## Polar metabolites in mouse RAW 264.7 macrophages after 24 h of LPS

RAW 264.7 mouse macrophage-like cells were stimulated for 24 hours with bacterial lipopolysaccharide (LPS), which activates Toll-like receptor 4 and drives a pro-inflammatory macrophage state. Control cells received fresh medium alone for the same period. Water-soluble metabolites from washed cells were measured by gas chromatography-mass spectrometry after trimethylsilyl derivatization. Inflammatory activation is known to remodel macrophage glycolysis, the TCA cycle, arginine and polyamine metabolism, and nucleotide synthesis.

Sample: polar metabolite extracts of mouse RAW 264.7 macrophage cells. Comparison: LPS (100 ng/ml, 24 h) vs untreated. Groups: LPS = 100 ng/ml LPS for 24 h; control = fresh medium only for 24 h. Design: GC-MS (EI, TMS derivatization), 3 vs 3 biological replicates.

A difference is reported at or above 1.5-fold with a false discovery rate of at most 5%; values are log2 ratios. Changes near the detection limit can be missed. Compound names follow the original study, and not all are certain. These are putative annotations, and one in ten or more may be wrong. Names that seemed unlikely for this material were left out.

Of 39 compounds compared, 6 were higher and 28 lower in “LPS” than in “control”.

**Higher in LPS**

| Metabolite | Log2 fold change | Consistent replicates |
| --- | --- | --- |
| 5'-Methylthioadenosine | +2.3 | 3/3 |
| Putrescine | +1.6 | 3/3 |
| Fructose | +1.6 | 3/3 |
| Sorbitol | +1.2 | 3/3 |

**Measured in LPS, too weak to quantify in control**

| Molecule | Replicates detected |
| --- | --- |
| Glycerol 1-phosphate | 3/3 |
| Pyrophosphate | 3/3 |

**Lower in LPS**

| Compound | Log2 fold change | Consistent replicates |
| --- | --- | --- |
| Aspartic acid | -3.9 | 3/3 |
| Spermine | -2.5 | 3/3 |
| Palmitic acid | -2.3 | 3/3 |
| AMP | -2.0 | 3/3 |
| Alanine | -1.9 | 3/3 |
| Malic acid | -1.7 | 3/3 |
| Adenosine | -1.7 | 3/3 |
| UMP | -1.6 | 3/3 |
| Ornithine | -1.6 | 3/3 |
| Xanthine | -1.6 | 3/3 |
| GMP | -1.2 | 3/3 |
| Ribose 5-phosphate | -1.1 | 3/3 |
| beta-Alanine | -1.0 | 3/3 |
| Spermidine | -1.0 | 3/3 |
| Leucine | -0.9 | 3/3 |
| Citric acid | -0.9 | 3/3 |
| Threonine | -0.8 | 3/3 |
| Hypotaurine | -0.8 | 3/3 |
| Pantothenic acid | -0.8 | 3/3 |
| Stearic acid | -0.8 | 3/3 |
| Glutamic acid | -0.8 | 3/3 |
| Inosine | -0.8 | 3/3 |
| Hypoxanthine | -0.7 | 3/3 |
| Pyruvic acid | -0.7 | 3/3 |
| Lysine | -0.6 | 3/3 |
| Serine | -0.6 | 3/3 |

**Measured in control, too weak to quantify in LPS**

| Name | Replicates detected |
| --- | --- |
| Fumaric acid | 3/3 |
| Tyrosine | 3/3 |

Polyamine metabolism shifts: putrescine and 5'-methylthioadenosine, a by-product of spermidine and spermine synthesis, are higher with LPS, while spermine, spermidine and ornithine are lower. Several TCA-cycle intermediates fall, with fumarate not detected after LPS and malate and citrate reduced, and aspartate together with the nucleotide monophosphates AMP, UMP and GMP is markedly lower. LPS slows the proliferation of these cells, so part of the broad decrease may reflect fewer cells per sample rather than lower concentrations within each cell.